**TG 18:3_18:3_20:0**

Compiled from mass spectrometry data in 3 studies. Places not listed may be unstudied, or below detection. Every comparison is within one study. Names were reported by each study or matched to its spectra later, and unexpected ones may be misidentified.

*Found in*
- root (Arabidopsis thaliana); 1 study
- wing (Bombyx mori); 1 study
- berry (Vitis vinifera); 1 study